# Spermine

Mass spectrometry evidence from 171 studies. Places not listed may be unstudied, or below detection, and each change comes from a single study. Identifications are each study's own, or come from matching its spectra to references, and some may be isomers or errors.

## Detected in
  liver (Mus musculus) | 10 studies
  brain (Mus musculus) | 7 studies
  feces (Mus musculus) | 6 studies
  hippocampus (Mus musculus) | 4 studies
  blood serum (Mus musculus) | 4 studies
  HEK293 cells (Homo sapiens) | 3 studies
  cecal contents (Gallus gallus) | 2 studies
  colon (Homo sapiens) | 2 studies
  AGS cells (Homo sapiens) | 2 studies
  feces (Homo sapiens) | 2 studies
  blood plasma (Homo sapiens) | 2 studies
  saliva (Homo sapiens) | 2 studies
  breast milk (Homo sapiens) | 2 studies
  blood plasma (Macaca mulatta with Plasmodium knowlesi) | 2 studies
  cerebral cortex (Mus musculus) | 2 studies
  intestinal contents (Mus musculus) | 2 studies
  lung (Mus musculus) | 2 studies
  placenta (Mus musculus) | 2 studies
  kidney (Mus musculus) | 2 studies
  liver (Rattus norvegicus) | 2 studies
  coral fragment (Acropora digitifera) | 1 study
  brain (Apis mellifera) | 1 study
  abdomen (Apis mellifera) | 1 study
  liver (Aquarana catesbeiana) | 1 study
  leaf (Arabidopsis thaliana) | 1 study
  leaf (Arabidopsis thaliana with Botrytis cinerea) | 1 study
  cell suspension culture (Arabidopsis thaliana) | 1 study
  taproot (Beta vulgaris) | 1 study
  rumen fluid (Bos grunniens) | 1 study
  jejunal contents (Bos grunniens) | 1 study
  rumen fluid (Bos taurus) | 1 study
  mesophyll cells (Brassica napus) | 1 study
  leaf (Camellia lanceoleosa) | 1 study
  root (Camellia lanceoleosa) | 1 study
  stem (Camellia lanceoleosa) | 1 study
  flower (Camellia lanceoleosa) | 1 study
  seed coat (Camellia lanceoleosa) | 1 study
  seed kernel (Camellia lanceoleosa) | 1 study
  skeletal muscle (Capra hircus) | 1 study
  ovary (Capra hircus) | 1 study
  uterus (Capra hircus) | 1 study
  shoot apical meristem (Carica papaya) | 1 study
  root (Cucurbita pepo) | 1 study
  intestinal contents (Cyprinus carpio) | 1 study
  xylem (Dalbergia odorifera) | 1 study
  intestine (Danio rerio) | 1 study
  gut (Eisenia fetida) | 1 study
  bract (Ephedra monosperma) | 1 study
  stem (Ephedra monosperma) | 1 study
  blood plasma (Gallus gallus) | 1 study
  blood plasma (Gallus gallus with Mycoplasma synoviae) | 1 study
  cecum (Gallus gallus) | 1 study
  leaf (Ginkgo biloba) | 1 study
  T47D cells (Homo sapiens) | 1 study
  colorectal tumor (Homo sapiens) | 1 study
  bronchoalveolar lavage fluid (Homo sapiens) | 1 study
  colostrum (Homo sapiens) | 1 study
  blood serum (Homo sapiens) | 1 study
  dried blood spot (Homo sapiens) | 1 study
  endometrial cancer cells (Homo sapiens) | 1 study
  HEK293T cells (Homo sapiens) | 1 study
  thrombus (Homo sapiens) | 1 study
  AGS cells (Homo sapiens with Helicobacter pylori) | 1 study
  AGS cells (Homo sapiens with Helicobacter pylori with Latilactobacillus sakei) | 1 study
  corneal epithelial cells (Homo sapiens) | 1 study
  corneal epithelial cells (Homo sapiens with Panax notoginseng) | 1 study
  bronchial epithelial lining fluid (Homo sapiens) | 1 study
  Ramos cells (Homo sapiens) | 1 study
  PC-3M cells (Homo sapiens) | 1 study
  Calu-3 cells (Homo sapiens) | 1 study
  urine (Homo sapiens) | 1 study
  patient-derived xenograft tumor (Homo sapiens with Mus musculus) | 1 study
  breast tumor (Homo sapiens) | 1 study
  sputum (Homo sapiens) | 1 study
  leukocytes (Homo sapiens) | 1 study
  NCI-H295R cells (Homo sapiens) | 1 study
  activated T cells (Homo sapiens) | 1 study
  glioblastoma xenograft (Homo sapiens with Mus musculus) | 1 study
  nasal mucus (Homo sapiens) | 1 study
  H9 embryonic stem cells (Homo sapiens) | 1 study
  Jurkat cells (Homo sapiens) | 1 study
  MOLT-16 cells (Homo sapiens) | 1 study
  22Rv1 cells (Homo sapiens) | 1 study
  pancreas (Homo sapiens) | 1 study
  Panc 10.05 cells (Homo sapiens) | 1 study
  bud (Lycium barbarum) | 1 study
  anterior insular cortex (Macaca fascicularis) | 1 study
  parietal cortex (Macaca fascicularis) | 1 study
  primary visual cortex (Macaca fascicularis) | 1 study
  blood plasma (Macaca fascicularis with Plasmodium knowlesi) | 1 study
  bone marrow plasma (Macaca fascicularis with Plasmodium knowlesi) | 1 study
  blood plasma (Macaca mulatta with Plasmodium coatneyi) | 1 study
  bone marrow plasma (Macaca mulatta with Plasmodium knowlesi) | 1 study
  cerebrospinal fluid (Macaca mulatta with Plasmodium knowlesi) | 1 study
  cecal contents (Mus musculus) | 1 study
  glioblastoma (Mus musculus) | 1 study
  cecal contents (Mus musculus with Clostridioides difficile) | 1 study
  chondrocytes (Mus musculus) | 1 study
  blood plasma (Mus musculus) | 1 study
  stomach (Mus musculus) | 1 study
  B16 cells (Mus musculus) | 1 study
  femur (Mus musculus) | 1 study
  MPC-5 cells (Mus musculus) | 1 study
  jejunum (Mus musculus) | 1 study
  medial prefrontal cortex (Mus musculus) | 1 study
  frontal lobe (Mus musculus) | 1 study
  MSIE cells (Mus musculus) | 1 study
  CD4+ T cells (Mus musculus) | 1 study
  colon (Mus musculus) | 1 study
  colorectal tumor (Mus musculus) | 1 study
  subcutaneous adipose tissue (Mus musculus) | 1 study
  colonic contents (Mus musculus) | 1 study
  NIH-3T3 cells (Mus musculus) | 1 study
  skeletal muscle (Mus musculus) | 1 study
  CD8-positive T cells (Mus musculus) | 1 study
  embryonic stem cells (Mus musculus) | 1 study
  prostate (Mus musculus) | 1 study
  fetal serum (Mus musculus) | 1 study
  quadriceps muscle (Mus musculus) | 1 study
  striatum (Mus musculus) | 1 study
  heart (Mus musculus) | 1 study
  articular cartilage (Mus musculus) | 1 study
  bone marrow monocytes (Mus musculus) | 1 study
  testis (Mus musculus) | 1 study
  leaf (Nicotiana tabacum) | 1 study
  root (Nicotiana tabacum) | 1 study
  flower (Oldenlandia corymbosa) | 1 study
  fruit (Oldenlandia corymbosa) | 1 study
  leaf (Oldenlandia corymbosa) | 1 study
  root (Oldenlandia corymbosa) | 1 study
  stem (Oldenlandia corymbosa) | 1 study
  flower (Oldenlandia diffusa) | 1 study
  fruit (Oldenlandia diffusa) | 1 study
  leaf (Oldenlandia diffusa) | 1 study
  root (Oldenlandia diffusa) | 1 study
  stem (Oldenlandia diffusa) | 1 study
  liver (Oncorhynchus mykiss) | 1 study
  abdominal aorta (Oryctolagus cuniculus) | 1 study
  rumen fluid (Ovis aries) | 1 study
  feces (Panthera tigris altaica) | 1 study
  rhizome (Paris fargesii) | 1 study
  rhizome (Paris forrestii) | 1 study
  rhizome (Paris polyphylla) | 1 study
  rhizome (Paris polyphylla var. yunnanensis) | 1 study
  cecal contents (Rattus norvegicus) | 1 study
  blood plasma (Rattus norvegicus) | 1 study
  lung (Rattus norvegicus) | 1 study
  feces (Rattus norvegicus) | 1 study
  myocardium (Rattus norvegicus) | 1 study
  trigeminal nucleus caudalis (Rattus norvegicus) | 1 study
  CTX TNA2 cells (Rattus norvegicus) | 1 study
  feces (Rhinolophus ferrumequinum) | 1 study
  midgut (Sesamia inferens) | 1 study
  liver (Silurus meridionalis) | 1 study
  intestinal contents (Siniperca chuatsi) | 1 study
  leaf (Solanum tuberosum) | 1 study
  shoot (Solanum tuberosum) | 1 study
  tuber (Solanum tuberosum) | 1 study
  biceps femoris muscle (Sus scrofa) | 1 study
  heart (Sus scrofa) | 1 study
  immature Sertoli cells (Sus scrofa) | 1 study
  ileum (Sus scrofa) | 1 study
  leaf (Triticum aestivum) | 1 study
  seed (Vicia faba) | 1 study
  leaf (Zea mays) | 1 study
  rhizosphere soil (microbial community with Nicotiana tabacum) | 1 study

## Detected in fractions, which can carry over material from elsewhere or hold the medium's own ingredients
  cultured cells, culture medium (Akkermansia muciniphila) | 1 study
  cell suspension culture, soluble fraction (Arabidopsis thaliana) | 1 study
  root apoplastic fluid, culture medium (Brassica rapa with Pseudomonas sp.) | 1 study
  cultured cells, culture medium (Enterococcus faecalis) | 1 study
  gastric cancer organoids, culture medium (Homo sapiens) | 1 study
  bone marrow, blood plasma (Macaca mulatta with Plasmodium knowlesi) | 1 study
  root, root exudates (Musa acuminata) | 1 study
  cultured cells, culture medium (Proteus mirabilis) | 1 study
  cultured cells, culture medium (Providencia stuartii) | 1 study

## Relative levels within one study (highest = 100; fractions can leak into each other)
  Camellia lanceoleosa: leaf 100, root 47, stem 44, seed kernel 41, down to seed coat 14

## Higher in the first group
  18-month-old vs 2-month-old — knee articular cartilage of wild-type male mice — 2.4x (n=6)
  SARS-CoV-2 (24 h) vs mock — human Calu-3 lung adenocarcinoma cells — 2.5x (n=4)
  10 µM niclosamide vs DMSO vehicle, both SARS-CoV-2-infected (24 h) — human Calu-3 lung adenocarcinoma cells — 2.1x (n=4)
  24 h fasting vs ad libitum feeding — intestinal contents of male C57BL/6J mice — 7.7x (n=5)
  7 days after transplantation vs before transplantation, control-diet grafts — liver grafts of male Lewis rats used in orthotopic liver transplantation — 2.2x (n=6)

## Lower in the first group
  DFMO vs untreated — mouse B16 melanoma cells — 4.4x (n=7)
  Faecalibacterium prausnitzii plus Peptostreptococcus stomatis vs no bacterial intervention — colorectal tumours of AOM/DSS-treated female C57BL/6J mice — 28x (n=3)
  ERRα knockout vs wild type — hearts of 15-week-old male FVB mice — 1.7x (n=8)
  ErbB2 knock-in plus ERRα knockout vs wild type — hearts of 15-week-old male FVB mice — 1.7x (n=8)
  2 mM butyrate (2 days) vs untreated — immortalized mouse small intestinal epithelial (MSIE) cells — 9.2x (n=4)
  KMT9α siRNA knockdown vs control siRNA (72 h) — human PC-3M prostate cancer cells — 1.5x (n=6)
  Hi-MYC vs wild type, both on control diet — dorsolateral prostate lobes of 24-week-old FVB mice — 3.1x (n=6)
  Hi-MYC vs wild type, both on high-fat diet — dorsolateral prostate lobes of 24-week-old FVB mice — 4.1x (n=6)
  LPS (100 ng/ml, 24 h) vs untreated — polar metabolite extracts of mouse RAW 264.7 macrophage cells — 5.8x (n=3)
  120 d storage at 5 °C vs at harvest — taproots of greenhouse-grown sugarbeet (Beta vulgaris) plants — 2x (n=6)
  40 d storage at 12 °C vs at harvest — taproots of greenhouse-grown sugarbeet (Beta vulgaris) plants — 6.3x (n=6)
  120 d storage at 12 °C vs at harvest — taproots of greenhouse-grown sugarbeet (Beta vulgaris) plants — 4.5x (n=6)
  storage at 12 °C vs 5 °C, both for 120 d — taproots of greenhouse-grown sugarbeet (Beta vulgaris) plants — 1.9x (n=6)

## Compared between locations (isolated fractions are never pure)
  bone marrow plasma vs blood plasma, time point 1 — Macaca mulatta — 3.6x higher (n=4)
  bone marrow plasma vs peripheral blood plasma — plasma from macaques inoculated with Plasmodium knowlesi sporozoites — 5.7x higher (n=47)
  flower vs leaf — Camellia lanceoleosa — 2.8x lower (n=3)
  root vs leaf — Camellia lanceoleosa — 2.2x lower (n=3)
  seed kernel vs seed coat — Camellia lanceoleosa — 2.7x higher (n=3)
  stem vs leaf — Camellia lanceoleosa — 2.4x lower (n=3)